Serum metabolites of female Jining Grey goats at 60 days versus 1 day of age (positive-ion LC-MS)

Jugular blood serum from female Jining Grey goats was profiled by untargeted reverse-phase LC-MS in positive-ion mode, comparing kids at 60 days of age with newborns at 1 day. Over this period kids move from colostrum and milk towards solid feed, and the gut, including the rumen, is colonised by microbes. Each goat's serum was run twice, so the measurements are technical duplicates of individual animals.

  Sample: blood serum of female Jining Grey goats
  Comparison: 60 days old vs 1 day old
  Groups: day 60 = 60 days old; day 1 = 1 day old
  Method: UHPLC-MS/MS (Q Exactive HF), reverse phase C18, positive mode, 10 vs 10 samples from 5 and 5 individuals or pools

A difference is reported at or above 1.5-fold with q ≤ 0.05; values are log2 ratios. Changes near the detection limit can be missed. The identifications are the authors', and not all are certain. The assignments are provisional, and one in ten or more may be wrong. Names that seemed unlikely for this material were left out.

Of 79 compounds compared, 2 were higher and 1 lower in “day 60” than in “day 1”.

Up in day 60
Phenylacetylglycine: +3.9, 10/10 agree; Indole-3-acetic acid: +3.1, 10/10 agree.

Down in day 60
CAR 6:0: -2.6, 10/10 agree.

Phenylacetylglycine and indole-3-acetic acid are both products of gut microbial metabolism of aromatic amino acids (phenylalanine and tryptophan) that the host then absorbs or conjugates, so their rise fits the establishment of gut microbes after birth; both remain high at 120 and 180 days. Hexanoylcarnitine (CAR 6:0), a medium-chain acylcarnitine from fatty acid oxidation, is higher in newborns, in line with a fat-rich milk diet. The antibiotic enrofloxacin was detected mainly in newborn serum, so treatment of the newborns may have added to the low microbial metabolite levels at day 1.